Title: Small molecules in head kidney monocytes/macrophages of Nile tilapia measured by GC-MS

In bony fish such as the Nile tilapia, the head kidney is a major blood-forming and immune organ. Monocytes and macrophages were isolated from it by density-gradient centrifugation, and their polar metabolites and fatty acids were profiled by gas chromatography-mass spectrometry after chemical derivatization. The fish came from a study of infection with the fish pathogen Edwardsiella tarda and of treatment with the amino acid serine, and this list pools cells from all of those conditions.

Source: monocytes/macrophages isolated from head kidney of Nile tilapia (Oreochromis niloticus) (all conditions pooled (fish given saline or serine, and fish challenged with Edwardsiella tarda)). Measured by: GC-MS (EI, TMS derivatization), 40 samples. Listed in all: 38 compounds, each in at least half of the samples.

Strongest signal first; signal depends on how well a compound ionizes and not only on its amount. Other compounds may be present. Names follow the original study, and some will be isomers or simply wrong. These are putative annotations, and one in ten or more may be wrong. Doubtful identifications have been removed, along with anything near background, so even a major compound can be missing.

Taurine; Lactic acid; Proline; Glycine; Alanine; myo-Inositol; Aspartic acid; Serine; Phenylalanine; Threonine; Tyrosine; Isoleucine; Leucine; Valine; Stearic acid; Inosine; Lysine; Malic acid; Palmitic acid; Adenosine; Urea; Succinic acid; Ornithine; Asparagine; Fructose; Citric acid; Mannose; Oleic acid; Fumaric acid; Methionine.
Glucose; Guanosine; Putrescine; Linoleic acid; Pantothenic acid; Galactose; Cysteine; Glutamic acid.

Taurine and lactic acid lead the list, followed by a broad set of free amino acids, among them proline, glycine, alanine and serine, along with myo-inositol. Glutamic acid sits near the bottom, which may partly reflect its conversion to pyroglutamic acid during derivatization rather than a low level in the cells. Each cell sample was run twice, so the replicates come from fewer individual fish than their number suggests. Because the cells come from infected, uninfected and serine-treated fish, the ranking is an average across these states.